# Protein levels across 30 organs and tissues of Arabidopsis thaliana (1 to 142 of 9122)

Thirty tissue types were sampled, mostly from Col-0 plants grown under continuous light. They include seedling parts, rosette and cauline leaves, stem segments, flower organs, silique parts, seeds at several stages, and calli and root cell cultures. Pollen came from plants grown under long days. Plant tissues were pooled from several plants, and all samples were measured by label-free mass spectrometry. Each protein is shown relative to the tissue where it is most abundant.

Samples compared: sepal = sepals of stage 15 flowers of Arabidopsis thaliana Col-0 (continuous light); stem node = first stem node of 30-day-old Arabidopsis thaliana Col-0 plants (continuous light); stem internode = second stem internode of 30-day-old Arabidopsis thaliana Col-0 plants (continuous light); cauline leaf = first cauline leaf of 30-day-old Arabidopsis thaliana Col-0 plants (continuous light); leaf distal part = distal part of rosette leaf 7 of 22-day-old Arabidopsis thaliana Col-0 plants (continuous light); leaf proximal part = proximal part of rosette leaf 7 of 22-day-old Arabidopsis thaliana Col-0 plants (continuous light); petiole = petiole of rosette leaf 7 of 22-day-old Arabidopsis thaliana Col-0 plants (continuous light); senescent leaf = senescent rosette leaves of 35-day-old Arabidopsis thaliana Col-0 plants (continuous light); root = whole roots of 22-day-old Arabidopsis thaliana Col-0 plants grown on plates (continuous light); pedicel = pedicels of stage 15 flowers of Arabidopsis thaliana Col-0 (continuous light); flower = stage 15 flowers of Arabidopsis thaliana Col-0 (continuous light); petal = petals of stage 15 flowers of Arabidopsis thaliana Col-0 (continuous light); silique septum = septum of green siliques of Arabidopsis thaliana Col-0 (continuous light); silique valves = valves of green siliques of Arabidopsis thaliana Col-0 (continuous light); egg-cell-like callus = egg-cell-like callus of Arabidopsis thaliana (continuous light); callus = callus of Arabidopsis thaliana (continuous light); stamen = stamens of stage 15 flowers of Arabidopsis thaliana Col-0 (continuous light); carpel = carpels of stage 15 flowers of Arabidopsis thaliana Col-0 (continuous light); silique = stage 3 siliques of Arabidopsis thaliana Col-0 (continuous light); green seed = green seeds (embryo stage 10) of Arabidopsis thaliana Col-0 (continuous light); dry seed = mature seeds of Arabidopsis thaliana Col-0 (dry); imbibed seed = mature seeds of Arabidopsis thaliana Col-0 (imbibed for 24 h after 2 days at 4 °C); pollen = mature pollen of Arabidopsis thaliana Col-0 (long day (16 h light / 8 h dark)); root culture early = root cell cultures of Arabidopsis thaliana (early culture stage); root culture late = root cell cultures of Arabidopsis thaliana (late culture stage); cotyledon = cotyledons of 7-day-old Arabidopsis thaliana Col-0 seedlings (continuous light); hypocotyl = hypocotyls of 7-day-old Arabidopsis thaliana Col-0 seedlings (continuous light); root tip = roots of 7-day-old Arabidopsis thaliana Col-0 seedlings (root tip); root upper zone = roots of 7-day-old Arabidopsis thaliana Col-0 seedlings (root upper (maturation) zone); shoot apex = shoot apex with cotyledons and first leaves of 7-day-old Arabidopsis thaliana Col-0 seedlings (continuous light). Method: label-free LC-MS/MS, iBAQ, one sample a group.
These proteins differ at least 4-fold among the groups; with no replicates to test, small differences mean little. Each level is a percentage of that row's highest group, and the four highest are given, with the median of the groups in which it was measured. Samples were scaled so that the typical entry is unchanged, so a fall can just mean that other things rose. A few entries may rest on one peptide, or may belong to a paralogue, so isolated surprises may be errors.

| Symbol | Name | Levels |
| --- | --- | --- |
| CRA1 | 12S seed storage protein CRA1 | dry seed (100), imbibed seed (23), green seed (22), root (<1), median of 30 (<1) |
| CRB | 12S seed storage protein CRB | dry seed (100), imbibed seed (43), green seed (18), root (<1), median of 30 (<1) |
| CRC | 12S seed storage protein CRC | dry seed (100), imbibed seed (44), green seed (19), root (<1), median of 30 (<1) |
| AT2S4 | 2S seed storage protein 4 | dry seed (100), imbibed seed (78), green seed (31), root (3), median of 30 (<1) |
| rbcL | Ribulose bisphosphate carboxylase large chain | cotyledon (100), leaf distal part (86), cauline leaf (73), leaf proximal part (70), median of 30 (8) |
| SESA5 | 2S seed storage protein 5 | dry seed (100), imbibed seed (70), green seed (12), root (<1), median of 24 (<1) |
| PAP85 | Vicilin-like seed storage protein At3g22640 | dry seed (100), imbibed seed (63), green seed (12), root (<1), median of 30 (<1) |
| At3g01570 | Oleosin 5 | dry seed (100), imbibed seed (64), green seed (17), root (<1), median of 28 (<1) |
| CRD | 12S seed storage protein CRD | dry seed (100), imbibed seed (62), green seed (16), root (<1), median of 30 (<1) |
| RBCS-2B | Ribulose bisphosphate carboxylase small subunit 2B, chloroplastic | cotyledon (100), leaf proximal part (68), leaf distal part (65), cauline leaf (51), median of 30 (7) |
| At1g14950 | (thale cress) hypothetical protein | dry seed (100), imbibed seed (97), green seed (18), root (<1), median of 30 (<1) |
| EM1 | Em-like protein GEA1 | dry seed (100), imbibed seed (71), green seed (2), pollen (<1), median of 30 (<1) |
| HSD1 |  | imbibed seed (100), dry seed (87), green seed (12), silique valves (<1), median of 30 (<1) |
| At2g28490 | Vicilin-like seed storage protein At2g28490 | dry seed (100), imbibed seed (61), green seed (19), root (<1), median of 30 (<1) |
| RCA | Ribulose bisphosphate carboxylase/oxygenase activase, chloroplastic | cotyledon (100), leaf proximal part (83), leaf distal part (82), cauline leaf (66), median of 30 (7) |
| At3g14040 | AT3G14040 protein | pollen (100), stamen (24), petal (7), flower (6), median of 30 (<1) |
| OBAP1A | Oil body-associated protein 1A | dry seed (100), imbibed seed (64), green seed (8), hypocotyl (1), median of 30 (<1) |
| atpB | ATP synthase subunit beta, chloroplastic | cotyledon (100), leaf proximal part (80), leaf distal part (76), cauline leaf (62), median of 30 (8) |
| At1g14940 | Bet v I/Major latex protein domain-containing protein | imbibed seed (100), dry seed (78), green seed (5), sepal (3), median of 30 (<1) |
| psbB | Photosystem II CP47 reaction center protein | cotyledon (100), cauline leaf (87), leaf proximal part (80), leaf distal part (65), median of 30 (11) |
| At4g36700 | Vicilin-like seed storage protein At4g36700 | dry seed (100), imbibed seed (83), green seed (25), root (<1), median of 30 (<1) |
| PER1 | 1-Cys peroxiredoxin PER1 | dry seed (100), imbibed seed (55), green seed (6), leaf proximal part (<1), median of 30 (<1) |
| GLP8 | Germin-like protein subfamily 2 member 3 | pollen (100), stamen (27), flower (5), petal (4), median of 30 (<1) |
| At1g14930 | (thale cress) hypothetical protein | dry seed (100), imbibed seed (89), green seed (3), leaf distal part (<1), median of 30 (<1) |
| AT2S3 | 2S seed storage protein 3 | dry seed (100), green seed (36), imbibed seed (31), silique valves (3), median of 27 (<1) |
| At3g28980 | Mediator of RNA polymerase II transcription subunit-like protein, putative (DUF1216) | pollen (100), stamen (20), flower (4), petal (4), median of 30 (<1) |
| At5g07560 | (thale cress) hypothetical protein | pollen (100), stamen (19), flower (6), petal (3), median of 11 (3) |
| ChlADR1 | NADPH-dependent aldehyde reductase 1, chloroplastic | dry seed (100), imbibed seed (97), pollen (6), green seed (2), median of 30 (<1) |
| At2g34700 | Pollen Ole e 1 allergen and extensin family protein | dry seed (100), imbibed seed (90), green seed (31), hypocotyl (1), median of 30 (<1) |
| psbA | Photosystem II protein D1 | cotyledon (100), leaf proximal part (81), cauline leaf (81), leaf distal part (66), median of 30 (10) |
| PPME1 | Pectinesterase PPME1 | pollen (100), stamen (22), flower (6), petal (4), median of 30 (<1) |
| HSP17.7 | 17.7 kDa class II heat shock protein | dry seed (100), imbibed seed (41), stem node (<1), silique valves (<1), median of 30 (<1) |
| AT2S1 | 2S seed storage protein 1 | dry seed (100), imbibed seed (85), green seed (51), root (2), median of 26 (<1) |
| psbD | Photosystem II D2 protein | cotyledon (100), leaf proximal part (69), leaf distal part (64), cauline leaf (62), median of 30 (10) |
| At1g29140 | Uncharacterized protein At1g29140 | pollen (100), stamen (13), flower (3), petal (2), median of 23 (<1) |
| MLP328 | MLP-like protein 328 | root (100), root upper zone (27), green seed (9), sepal (8), median of 30 (1) |
| ATS3 | Embryo-specific protein ATS3 | dry seed (100), imbibed seed (98), green seed (25), root (<1), median of 29 (<1) |
| BGLU19 | Beta-glucosidase 19 | dry seed (100), imbibed seed (46), root (1), green seed (<1), median of 30 (<1) |
| MSD2 | Superoxide dismutase [Mn] 2, mitochondrial | dry seed (100), imbibed seed (46), green seed (4), hypocotyl (<1), median of 30 (<1) |
| CYP18-3 | Peptidyl-prolyl cis-trans isomerase CYP18-3 | imbibed seed (100), dry seed (89), pollen (68), green seed (37), median of 30 (12) |
| OL2 | Oleosin 20.3 kDa | imbibed seed (100), dry seed (60), green seed (8), pedicel (<1), median of 23 (<1) |
| LHCA3 | Photosystem I chlorophyll a/b-binding protein 3-1, chloroplastic | cauline leaf (100), cotyledon (97), leaf distal part (69), leaf proximal part (68), median of 30 (8) |
| HSP17.4A | 17.4 kDa class I heat shock protein | dry seed (100), imbibed seed (80), cotyledon (1), stem internode (<1), median of 28 (<1) |
| GLP1 | Germin-like protein subfamily 3 member 1 | leaf proximal part (100), cauline leaf (73), senescent leaf (64), leaf distal part (63), median of 30 (6) |
| psaC | Photosystem I iron-sulfur center | cotyledon (100), cauline leaf (73), leaf proximal part (67), leaf distal part (59), median of 30 (8) |
| At3g28830 | Uncharacterized protein At3g28830 | pollen (100), stamen (24), petal (5), flower (4), median of 30 (<1) |
| LHCB5 | Chlorophyll a-b binding protein CP26, chloroplastic | cotyledon (100), cauline leaf (87), leaf proximal part (86), leaf distal part (66), median of 30 (9) |
| At1g07660 | Histone H4 | dry seed (100), imbibed seed (72), silique septum (54), pedicel (38), median of 30 (15) |
| BCB | Blue copper protein | pollen (100), stamen (16), flower (6), senescent leaf (4), median of 30 (<1) |
| PXG1 | Peroxygenase 1 | dry seed (100), imbibed seed (93), green seed (17), silique valves (<1), median of 30 (<1) |
| OBAP2A | Oil body-associated protein 2A | dry seed (100), imbibed seed (76), green seed (9), hypocotyl (1), median of 30 (<1) |
| TGG2 | Myrosinase 2 | silique valves (100), sepal (76), cauline leaf (72), silique septum (68), median of 30 (9) |
| At3g13390 | (thale cress) hypothetical protein | pollen (100), stamen (23), flower (6), petal (5), median of 30 (<1) |
| METK3 | S-adenosylmethionine synthase 3 | pollen (100), stem internode (48), stem node (47), root upper zone (33), median of 30 (13) |
| RBCS-1A | Ribulose bisphosphate carboxylase small subunit 1A, chloroplastic | leaf distal part (100), cotyledon (71), leaf proximal part (68), cauline leaf (54), median of 30 (9) |
| PER12 | Peroxidase 12 | dry seed (100), imbibed seed (86), green seed (21), cotyledon (9), median of 30 (4) |
| BCA2 | Beta carbonic anhydrase 2, chloroplastic | leaf distal part (100), leaf proximal part (88), cauline leaf (76), shoot apex (62), median of 30 (3) |
| psbC | Photosystem II CP43 reaction center protein | leaf proximal part (100), cotyledon (100), leaf distal part (95), cauline leaf (81), median of 30 (12) |
| ATTI7 | Defensin-like protein 192 | dry seed (100), imbibed seed (23), green seed (22), silique valves (1), median of 21 (<1) |
| APA1 | Aspartic proteinase A1 | dry seed (100), imbibed seed (50), green seed (23), senescent leaf (21), median of 30 (3) |
| BGLU23 | Beta-glucosidase 23 | root upper zone (100), root (91), hypocotyl (63), cotyledon (53), median of 30 (3) |
| TIP1-2 | Aquaporin TIP1-2 | cotyledon (100), stem node (72), cauline leaf (68), leaf distal part (65), median of 29 (31) |
| At5g61720 | DUF1216 domain-containing protein | pollen (100), stamen (16), flower (3), petal (3), median of 30 (<1) |
| MS1 | 5-methyltetrahydropteroyltriglutamate--homocysteine methyltransferase 1 | pollen (100), stem node (65), stem internode (62), cotyledon (55), median of 30 (27) |
| APA2 | Aspartic proteinase A2 | dry seed (100), imbibed seed (59), green seed (19), hypocotyl (<1), median of 30 (<1) |
| At1g32060 | Phosphoribulokinase, chloroplastic | cotyledon (100), leaf proximal part (67), leaf distal part (61), cauline leaf (56), median of 30 (6) |
| At3g18570 | Oleosin family protein | dry seed (100), imbibed seed (55), pollen (16), green seed (16), median of 27 (<1) |
| CORI3 | Cystine lyase CORI3 | senescent leaf (100), sepal (29), cauline leaf (14), leaf proximal part (9), median of 30 (<1) |
| OL3 | Oleosin 14.9 kDa | dry seed (100), imbibed seed (90), green seed (2), root (<1), median of 11 (<1) |
| NIT1 | Nitrilase 1 | silique valves (100), silique septum (41), sepal (29), cauline leaf (28), median of 30 (8) |
| PGK1 | Phosphoglycerate kinase 1, chloroplastic | cotyledon (100), cauline leaf (81), leaf proximal part (77), leaf distal part (74), median of 30 (17) |
| GLP5A | Germin-like protein subfamily 1 member 20 | green seed (100), dry seed (52), imbibed seed (51), silique valves (8), median of 30 (<1) |
| At4g25140 | Oleosin 18.5 kDa | imbibed seed (100), dry seed (72), green seed (14), root (<1), median of 9 (<1) |
| LTP4 | Non-specific lipid-transfer protein 4 | stem node (100), pedicel (93), stem internode (87), silique septum (47), median of 29 (1) |
| LEA | Probable dehydrin LEA | dry seed (100), imbibed seed (50), green seed (10), pollen (<1), median of 19 (<1) |
| TKL-1 | Transketolase-1, chloroplastic | cotyledon (100), leaf proximal part (73), leaf distal part (66), cauline leaf (59), median of 30 (14) |
| LHCB1.1 |  | cotyledon (100), cauline leaf (80), leaf distal part (76), petiole (61), median of 30 (15) |
| At3g17520 | Late embryogenesis abundant protein (LEA) family protein | dry seed (100), imbibed seed (52), green seed (4), hypocotyl (<1), median of 30 (<1) |
| atpA | ATP synthase subunit alpha, chloroplastic | leaf distal part (100), cotyledon (96), leaf proximal part (78), cauline leaf (71), median of 30 (13) |
| APX1 | L-ascorbate peroxidase 1, cytosolic | pollen (100), cotyledon (68), senescent leaf (54), petiole (52), median of 30 (36) |
| XTH25 | Probable xyloglucan endotransglucosylase/hydrolase protein 25 | dry seed (100), imbibed seed (91), green seed (3), cauline leaf (<1), median of 30 (<1) |
| AT3G44100 |  | dry seed (100), imbibed seed (64), green seed (23), silique valves (21), median of 30 (7) |
| At1g66850 | Bifunctional inhibitor/plant lipid transfer protein/seed storage helical domain-containing protein | pollen (100), stamen (43), flower (13), sepal (4), median of 25 (<1) |
| PSBP1 | Oxygen-evolving enhancer protein 2-1, chloroplastic | cotyledon (100), cauline leaf (79), leaf distal part (76), leaf proximal part (73), median of 30 (11) |
| At2g21820 | At2g21820 | dry seed (100), imbibed seed (66), green seed (3), silique valves (<1), median of 26 (<1) |
| PSBO1 | Oxygen-evolving enhancer protein 1-1, chloroplastic | cotyledon (100), leaf distal part (99), cauline leaf (88), leaf proximal part (80), median of 30 (14) |
| TIP1-1 | Aquaporin TIP1-1 | leaf distal part (100), silique valves (71), cauline leaf (61), stem node (61), median of 29 (32) |
| LTP2 | Non-specific lipid-transfer protein 2 | dry seed (100), callus (36), green seed (33), imbibed seed (26), median of 30 (<1) |
| GAPB | Glyceraldehyde-3-phosphate dehydrogenase GAPB, chloroplastic | cotyledon (100), leaf distal part (67), cauline leaf (62), leaf proximal part (62), median of 30 (11) |
| At1g52680 | F6D8.10 | pollen (100), stamen (9), flower (4), petal (2), median of 14 (<1) |
| OEP162 | Outer envelope pore protein 16-2, chloroplastic | imbibed seed (100), dry seed (44), green seed (9), pollen (7), median of 29 (<1) |
| At2g42560 | Seed maturation protein | dry seed (100), imbibed seed (94), green seed (<1), silique valves (<1), median of 30 (<1) |
| SAHH1 | Adenosylhomocysteinase 1 | pollen (100), stem node (58), cotyledon (49), root (45), median of 30 (26) |
| At3g28780 | DUF1216 domain-containing protein | pollen (100), stamen (21), flower (4), petal (3), median of 30 (<1) |
| SHM1 | Serine hydroxymethyltransferase 1, mitochondrial | cotyledon (100), cauline leaf (68), leaf distal part (55), leaf proximal part (55), median of 30 (6) |
| PRF5 | Profilin-5 | pollen (100), stamen (28), flower (7), petal (6), median of 30 (<1) |
| PBP1 | PYK10-binding protein 1 | cotyledon (100), root upper zone (73), root (61), hypocotyl (52), median of 30 (2) |
| At3g63095 | Tetratricopeptide repeat (TPR)-like superfamily protein | pollen (100), stamen (26), flower (5), petal (4), median of 19 (<1) |
| At3g16530 | Lectin-like protein At3g16530 | senescent leaf (100), hypocotyl (18), petiole (11), dry seed (11), median of 30 (<1) |
| GAPC1 | Glyceraldehyde-3-phosphate dehydrogenase GAPC1, cytosolic | pollen (100), dry seed (94), root upper zone (85), root (81), median of 30 (45) |
| PRF4 | Profilin-4 | pollen (100), stamen (24), flower (6), petal (4), median of 28 (<1) |
| RBCS-1B | Ribulose bisphosphate carboxylase small subunit 1B, chloroplastic | cotyledon (100), leaf distal part (73), leaf proximal part (68), cauline leaf (59), median of 29 (4) |
| At5g40420 | Oleosin 21.2 kDa | dry seed (100), imbibed seed (59), green seed (12), root culture early (<1), median of 19 (<1) |
| JAL36 | Jacalin-related lectin 36 | imbibed seed (100), dry seed (85), green seed (<1), root upper zone (<1), median of 30 (<1) |
| TUBB3 |  | stem internode (100), stem node (90), pedicel (52), leaf distal part (48), median of 30 (36) |
| At5g08690 | ATP synthase subunit beta-2, mitochondrial | pollen (100), silique septum (53), senescent leaf (52), silique valves (50), median of 30 (34) |
| PSBQ1 | Oxygen-evolving enhancer protein 3-1, chloroplastic | silique valves (100), cauline leaf (80), silique septum (72), cotyledon (71), median of 30 (15) |
| At3g28790 | DUF1216 domain-containing protein | pollen (100), stamen (24), flower (5), petal (5), median of 30 (<1) |
| PRXIIB | Peroxiredoxin-2B | imbibed seed (100), dry seed (86), green seed (46), senescent leaf (45), median of 30 (25) |
| GLO1 | Glycolate oxidase 1 | cotyledon (100), leaf proximal part (100), leaf distal part (80), cauline leaf (68), median of 30 (5) |
| RAB28 | Late embryogenesis abundant protein 31 | dry seed (100), imbibed seed (61), petiole (<1), stem node (<1), median of 19 (<1) |
| RPS17B | Small ribosomal subunit protein eS17y | pollen (100), dry seed (53), leaf proximal part (49), pedicel (48), median of 30 (27) |
| petA | Cytochrome f | cotyledon (100), leaf proximal part (92), cauline leaf (88), leaf distal part (72), median of 30 (10) |
| GLN2 | Glutamine synthetase, chloroplastic/mitochondrial | cotyledon (100), leaf proximal part (64), leaf distal part (63), shoot apex (58), median of 30 (12) |
| FBA2 | Fructose-bisphosphate aldolase 2, chloroplastic | cotyledon (100), leaf proximal part (90), leaf distal part (82), cauline leaf (64), median of 30 (13) |
| psaB | Photosystem I P700 chlorophyll a apoprotein A2 | leaf proximal part (100), cotyledon (97), cauline leaf (83), leaf distal part (58), median of 30 (9) |
| CSP41B | Chloroplast stem-loop binding protein of 41 kDa b, chloroplastic | cotyledon (100), leaf proximal part (62), cauline leaf (59), leaf distal part (57), median of 30 (4) |
| GDCST | Aminomethyltransferase, mitochondrial | cotyledon (100), leaf proximal part (91), cauline leaf (89), silique valves (66), median of 30 (10) |
| AT1G19900 |  | imbibed seed (100), green seed (73), dry seed (70), silique septum (9), median of 30 (<1) |
| At1g52740 | Probable histone H2A variant 3 | dry seed (100), pedicel (33), green seed (32), imbibed seed (29), median of 30 (13) |
| psaD1 | Photosystem I reaction center subunit II-1, chloroplastic | cotyledon (100), leaf proximal part (89), cauline leaf (87), leaf distal part (87), median of 30 (13) |
| TIL | Temperature-induced lipocalin-1 | dry seed (100), imbibed seed (86), green seed (31), callus (21), median of 30 (6) |
| TUBA4 |  | stem internode (100), stem node (87), cotyledon (56), green seed (53), median of 30 (36) |
| GLX1 | Lactoylglutathione lyase GLX1 | dry seed (100), imbibed seed (77), green seed (42), pollen (38), median of 30 (13) |
| At4g23670 | Bet v I/Major latex protein domain-containing protein | root (100), hypocotyl (100), cotyledon (85), petiole (71), median of 30 (23) |
| BIP2 | Heat shock 70 kDa protein BIP2 | pollen (100), imbibed seed (52), dry seed (51), green seed (46), median of 30 (19) |
| DRT112 | Plastocyanin major isoform, chloroplastic | stem node (100), silique valves (89), leaf distal part (86), cotyledon (80), median of 29 (39) |
| At3g05260 | Glucose and ribitol dehydrogenase homolog 2 | dry seed (100), imbibed seed (83), green seed (1), pollen (<1), median of 27 (<1) |
| psbE | Cytochrome b559 subunit alpha | cotyledon (100), leaf proximal part (100), leaf distal part (91), cauline leaf (55), median of 30 (6) |
| At5g38170 | (thale cress) hypothetical protein | imbibed seed (100), green seed (88), dry seed (71), silique septum (32), median of 25 (<1) |
| psaA | Photosystem I P700 chlorophyll a apoprotein A1 | cotyledon (100), cauline leaf (85), leaf proximal part (73), leaf distal part (71), median of 30 (10) |
| RUB1 | Ubiquitin-NEDD8-like protein RUB1 | dry seed (100), imbibed seed (84), egg-cell-like callus (49), pollen (46), median of 30 (24) |
| GAPA1 | Glyceraldehyde-3-phosphate dehydrogenase GAPA1, chloroplastic | cotyledon (100), leaf proximal part (81), cauline leaf (80), leaf distal part (80), median of 30 (17) |
| GGAT1 | Glutamate--glyoxylate aminotransferase 1 | cotyledon (100), cauline leaf (81), leaf proximal part (80), leaf distal part (74), median of 30 (9) |
| RGP2 | UDP-arabinopyranose mutase 2 | pollen (100), stamen (26), green seed (13), dry seed (12), median of 30 (8) |
| VHA-c3 |  | leaf proximal part (100), silique septum (93), senescent leaf (63), imbibed seed (51), median of 30 (21) |
| LTPG3 | Non-specific lipid transfer protein GPI-anchored 3 | pollen (100), stamen (28), flower (5), petal (5), median of 22 (<1) |
| ADK1 | Adenosine kinase 1 | pollen (100), petiole (50), stem internode (50), stem node (46), median of 30 (28) |
| RPL23AB | Large ribosomal subunit protein uL23y | pollen (100), root upper zone (82), imbibed seed (61), cotyledon (59), median of 30 (32) |
| GLOX1 | Aldehyde oxidase GLOX1 | pollen (100), stamen (25), flower (5), petal (5), median of 30 (<1) |
| psbF | Cytochrome b559 subunit beta | leaf distal part (100), leaf proximal part (74), cauline leaf (70), cotyledon (63), median of 26 (14) |
| At1g47980 | Desiccation-like protein | pollen (100), stamen (27), imbibed seed (20), dry seed (19), median of 27 (<1) |

Cruciferin 12S globulins, 2S albumins, oleosin and the LEA protein Em1 peak in dry seed, where such storage and desiccation proteins make up most of the protein. Rubisco and photosystem subunits peak in cotyledons, while the pectinesterase PPME1 and the Rab GTPase RABA2D peak in pollen. The samples come from plants of different ages and, for pollen, a different light regime, so some differences reflect developmental stage as well as organ identity.